**Extracellular metabolites of young Coscinodiscus radiatus cultures in amino-acid-supplemented f/2 medium**

Coscinodiscus radiatus is a large bloom-forming centric diatom. Young cells, from cultures under 20 days old with light pigmentation, were washed and antibiotic-treated to reduce associated bacteria. They were then grown for 3 days in f/2 seawater medium with extra silicate and eight added amino acids. The medium was separated from the cells, concentrated by solid-phase extraction and profiled by LC-MS, covering a panel of compounds linked to the methionine cycle and related osmolyte and sulfur metabolism, mostly confirmed against standards.

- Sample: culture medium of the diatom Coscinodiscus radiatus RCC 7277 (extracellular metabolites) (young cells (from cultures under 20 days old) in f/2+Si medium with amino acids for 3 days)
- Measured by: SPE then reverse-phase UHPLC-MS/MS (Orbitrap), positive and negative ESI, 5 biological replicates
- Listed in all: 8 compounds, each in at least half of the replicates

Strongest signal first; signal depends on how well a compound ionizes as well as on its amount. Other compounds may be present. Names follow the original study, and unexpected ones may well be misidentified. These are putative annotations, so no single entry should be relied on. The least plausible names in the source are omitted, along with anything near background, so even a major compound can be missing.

Betaine; Dimethylsulfoniopropionate; Choline; 5'-Methylthioadenosine; Carnitine; 2,3-Dihydroxypropane-1-sulfonic acid; CAR 4:0: detected in 4 of 5; EPA.

Betaine dominates the signal, with dimethylsulfoniopropionate (DMSP) and choline well behind. These are osmolytes and their precursors that diatoms make in large amounts. The list covers only a small set of annotated compounds, so it is not a survey of everything the cells release.